# Portal vein serum metabolites in Western diet-fed mice under constant light versus a normal light cycle

Mice were fed a Western diet to induce steatohepatitis (MASH), either under a normal light-dark cycle or under continuous light, which disrupts the circadian clock. Portal vein blood, which drains the intestine, was collected and its serum metabolites surveyed by untargeted reverse-phase LC-MS. The study links circadian disruption to altered bile acid metabolism through the FXR–CYP7A1 axis, in which the bile acid receptor FXR represses CYP7A1, the rate-limiting enzyme of bile acid synthesis.

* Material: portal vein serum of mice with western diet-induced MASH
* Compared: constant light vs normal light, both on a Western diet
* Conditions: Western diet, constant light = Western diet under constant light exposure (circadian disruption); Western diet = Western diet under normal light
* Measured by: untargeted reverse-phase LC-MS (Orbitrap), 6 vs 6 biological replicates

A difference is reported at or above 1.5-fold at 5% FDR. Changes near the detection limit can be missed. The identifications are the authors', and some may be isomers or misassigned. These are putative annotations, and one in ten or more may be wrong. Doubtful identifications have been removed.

Of 12 compounds tested, 6 were higher and 4 lower in “Western diet, constant light” than in “Western diet”.

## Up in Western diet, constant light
* Cholic acid [29×, 6/6 agree]
* 3,7-Dihydroxy-12-oxocholanoic acid [3.5×, 6/6 agree]
* LPC 15:0 [3.4×, 6/6 agree]
* PC 16:1_18:1 [2.9×, 6/6 agree]
* PC 16:0_18:1 [1.8×, 6/6 agree]
* Pantothenic acid [1.7×, 6/6 agree]

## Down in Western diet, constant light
* Uridine [3.2×, 6/6 agree]
* 7-Ketolithocholic acid [2.5×, 6/6 agree]
* Spermidine [2.3×, 6/6 agree]
* Arachidonic acid [1.7×, 6/6 agree]

Bile acids move in both directions: cholic acid and 3,7-dihydroxy-12-oxocholanoic acid are higher under constant light, while 7-ketolithocholic acid is lower. Several phosphatidylcholines and LPC 15:0 also rise, and uridine and spermidine fall.